Cecal metabolites across diet and light-cycle conditions in mice (Mus musculus, negative-mode LC-MS)

Male C57BL/6J mice were fed either grain-based chow or a purified 60% fat diet for 10 weeks, under either a regular 12-hour light/12-hour dark cycle or chronic jet lag, in which the light phase was advanced by 8 hours every 2-3 days. Cecal contents were profiled by untargeted reverse-phase LC-MS in negative ion mode. The purified high-fat diet differs from chow in fibre and plant compounds as well as in fat.

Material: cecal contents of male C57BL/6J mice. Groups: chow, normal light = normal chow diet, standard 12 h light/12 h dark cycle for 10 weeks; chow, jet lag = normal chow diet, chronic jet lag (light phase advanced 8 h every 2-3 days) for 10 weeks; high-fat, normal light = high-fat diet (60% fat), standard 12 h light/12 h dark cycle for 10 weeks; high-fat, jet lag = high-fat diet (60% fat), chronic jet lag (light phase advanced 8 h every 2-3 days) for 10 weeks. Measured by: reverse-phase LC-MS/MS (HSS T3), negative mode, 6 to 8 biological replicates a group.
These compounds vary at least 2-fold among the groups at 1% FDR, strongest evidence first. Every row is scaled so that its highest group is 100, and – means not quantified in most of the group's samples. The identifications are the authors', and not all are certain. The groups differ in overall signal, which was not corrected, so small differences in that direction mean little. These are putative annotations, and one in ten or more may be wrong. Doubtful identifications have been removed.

9,10-DiHOME: chow, normal light = 100, chow, jet lag = 34, high-fat, normal light = 2, high-fat, jet lag = 4
Equol: chow, normal light = 100, chow, jet lag = 49, high-fat, normal light = 1, high-fat, jet lag = <1
Indolelactic acid: chow, normal light = 1, chow, jet lag = 5, high-fat, normal light = 100, high-fat, jet lag = 10
Dihydrodaidzein: chow, normal light = 92, chow, jet lag = 100, high-fat, normal light = 3, high-fat, jet lag = 11
Leu-Thr: chow, normal light = 6, chow, jet lag = 33, high-fat, normal light = 74, high-fat, jet lag = 100
Daidzein: chow, normal light = 100, chow, jet lag = 64, high-fat, normal light = 4, high-fat, jet lag = 3
2-Oxoglutaric acid: chow, normal light = 92, chow, jet lag = 100, high-fat, normal light = 2, high-fat, jet lag = 26
Tyr-Leu: chow, normal light = 6, chow, jet lag = 18, high-fat, normal light = 79, high-fat, jet lag = 100
Lys-Glu: chow, normal light = 5, chow, jet lag = 8, high-fat, normal light = 100, high-fat, jet lag = 77
N-Acetyltryptophan: chow, normal light = 100, chow, jet lag = 3, high-fat, normal light = 11, high-fat, jet lag = 2
Taurocholic acid: chow, normal light = 2, chow, jet lag = 1, high-fat, normal light = 100, high-fat, jet lag = 2
Leu-Val: chow, normal light = 8, chow, jet lag = 32, high-fat, normal light = 67, high-fat, jet lag = 100
Gln-Leu: chow, normal light = 7, chow, jet lag = 27, high-fat, normal light = 88, high-fat, jet lag = 100
4-Hydroxyphenylpyruvic acid: chow, normal light = 44, chow, jet lag = 100, high-fat, normal light = 2, high-fat, jet lag = 34
Arginine: chow, normal light = 3, chow, jet lag = 8, high-fat, normal light = 100, high-fat, jet lag = 68
N-Acetylleucine: chow, normal light = 100, chow, jet lag = 7, high-fat, normal light = 12, high-fat, jet lag = 6
Val-Val: chow, normal light = 6, chow, jet lag = 19, high-fat, normal light = 100, high-fat, jet lag = 74
Phe-Thr: chow, normal light = 10, chow, jet lag = 9, high-fat, normal light = 100, high-fat, jet lag = 66
Glu-Val: chow, normal light = 6, chow, jet lag = 11, high-fat, normal light = 100, high-fat, jet lag = 27
Hydrocinnamic acid: chow, normal light = 20, chow, jet lag = 100, high-fat, normal light = 1, high-fat, jet lag = 2
Ile-Thr: chow, normal light = 10, chow, jet lag = 10, high-fat, normal light = 100, high-fat, jet lag = 76
Tryptophan: chow, normal light = 16, chow, jet lag = 22, high-fat, normal light = 100, high-fat, jet lag = 64
Leu-Trp: chow, normal light = 7, chow, jet lag = 9, high-fat, normal light = 100, high-fat, jet lag = 88
Leu-Ala: chow, normal light = 8, chow, jet lag = 12, high-fat, normal light = 100, high-fat, jet lag = 64
Ile-Gln: chow, normal light = 8, chow, jet lag = 19, high-fat, normal light = 100, high-fat, jet lag = 89
Tyr-Val: chow, normal light = 11, chow, jet lag = 27, high-fat, normal light = 100, high-fat, jet lag = 57
Kynurenine: chow, normal light = 73, chow, jet lag = 100, high-fat, normal light = 12, high-fat, jet lag = 27
Xanthosine: chow, normal light = 48, chow, jet lag = 100, high-fat, normal light = 11, high-fat, jet lag = 46
Leucine: chow, normal light = 21, chow, jet lag = 26, high-fat, normal light = 100, high-fat, jet lag = 84
Suberic acid: chow, normal light = 99, chow, jet lag = 100, high-fat, normal light = 21, high-fat, jet lag = 24
Thr-Ile: chow, normal light = 12, chow, jet lag = 37, high-fat, normal light = 100, high-fat, jet lag = 100
Ile-Phe: chow, normal light = 13, chow, jet lag = 33, high-fat, normal light = 63, high-fat, jet lag = 100
Ile-Val: chow, normal light = 23, chow, jet lag = 29, high-fat, normal light = 64, high-fat, jet lag = 100
5-Hydroxyindoleacetic acid: chow, normal light = 100, chow, jet lag = 8, high-fat, normal light = 8, high-fat, jet lag = 24
Dihydrocaffeic acid: chow, normal light = 7, chow, jet lag = 10, high-fat, normal light = 9, high-fat, jet lag = 100
Phenylalanine: chow, normal light = 28, chow, jet lag = 39, high-fat, normal light = 100, high-fat, jet lag = 96
Met-Ala: chow, normal light = 16, chow, jet lag = 16, high-fat, normal light = 100, high-fat, jet lag = 66
Gly-Phe: chow, normal light = 14, chow, jet lag = 26, high-fat, normal light = 92, high-fat, jet lag = 100
4-Hydroxyphenylacetic acid: chow, normal light = 63, chow, jet lag = 20, high-fat, normal light = 100, high-fat, jet lag = 15
p-Cresol sulfate: chow, normal light = 12, chow, jet lag = 31, high-fat, normal light = 6, high-fat, jet lag = 100
Ketoleucine: chow, normal light = 76, chow, jet lag = 100, high-fat, normal light = 12, high-fat, jet lag = 98
Genistein: chow, normal light = 100, chow, jet lag = 53, high-fat, normal light = 36, high-fat, jet lag = 15
Glu-Phe: chow, normal light = 16, chow, jet lag = 21, high-fat, normal light = 100, high-fat, jet lag = 32
Glyceric acid: chow, normal light = 72, chow, jet lag = 100, high-fat, normal light = 24, high-fat, jet lag = 72
Sebacic acid: chow, normal light = 98, chow, jet lag = 100, high-fat, normal light = 21, high-fat, jet lag = 34
Ile-Asn: chow, normal light = 14, chow, jet lag = 14, high-fat, normal light = 84, high-fat, jet lag = 100
Leu-Gln: chow, normal light = 21, chow, jet lag = 44, high-fat, normal light = 56, high-fat, jet lag = 100
2'-Deoxyinosine: chow, normal light = 100, chow, jet lag = 72, high-fat, normal light = 17, high-fat, jet lag = 23
Glutaric acid: chow, normal light = 100, chow, jet lag = 67, high-fat, normal light = 23, high-fat, jet lag = 75
Asp-Leu: chow, normal light = 21, chow, jet lag = 19, high-fat, normal light = 100, high-fat, jet lag = 21
Palmitic acid: chow, normal light = 21, chow, jet lag = 32, high-fat, normal light = 100, high-fat, jet lag = 70
Ile-Asp: chow, normal light = 43, chow, jet lag = 26, high-fat, normal light = 92, high-fat, jet lag = 100
Urocanic acid: chow, normal light = 37, chow, jet lag = 30, high-fat, normal light = 93, high-fat, jet lag = 100
3-Oxocholic acid: chow, normal light = 81, chow, jet lag = 100, high-fat, normal light = 22, high-fat, jet lag = 32
2-Hydroxyisocaproic acid: chow, normal light = 28, chow, jet lag = 36, high-fat, normal light = 100, high-fat, jet lag = 25
Azelaic acid: chow, normal light = 100, chow, jet lag = 66, high-fat, normal light = 29, high-fat, jet lag = 45
Deoxyuridine: chow, normal light = 100, chow, jet lag = 56, high-fat, normal light = 21, high-fat, jet lag = 25
Ala-Ile: chow, normal light = 20, chow, jet lag = 26, high-fat, normal light = 59, high-fat, jet lag = 100
Kynurenic acid: chow, normal light = 100, chow, jet lag = 69, high-fat, normal light = 26, high-fat, jet lag = 35
N-Acetylglutamic acid: chow, normal light = 73, chow, jet lag = 100, high-fat, normal light = 32, high-fat, jet lag = 75
Xanthurenic acid: chow, normal light = 29, chow, jet lag = 24, high-fat, normal light = 100, high-fat, jet lag = 39
2-Hydroxyglutaric acid: chow, normal light = 77, chow, jet lag = 100, high-fat, normal light = 30, high-fat, jet lag = 73
4-Hydroxybenzaldehyde: chow, normal light = 98, chow, jet lag = 100, high-fat, normal light = 29, high-fat, jet lag = 40
N-Acetylphenylalanine: chow, normal light = 43, chow, jet lag = 35, high-fat, normal light = 100, high-fat, jet lag = 28
N-Acetylaspartic acid: chow, normal light = 58, chow, jet lag = 100, high-fat, normal light = 31, high-fat, jet lag = 54
FA 20:4: chow, normal light = 35, chow, jet lag = 31, high-fat, normal light = 100, high-fat, jet lag = 59
Murideoxycholic acid: chow, normal light = 65, chow, jet lag = 38, high-fat, normal light = 39, high-fat, jet lag = 100
Adenosine: chow, normal light = 70, chow, jet lag = 100, high-fat, normal light = 43, high-fat, jet lag = 70

Short dipeptides, together with free tryptophan, leucine and phenylalanine, are mostly highest in the two high-fat groups. Soy isoflavones and their microbial products (daidzein, dihydrodaidzein, equol) are highest in the chow groups, which reflects the soy in chow rather than fat intake. Taurocholic acid peaks sharply in high-fat mice on the normal light cycle only.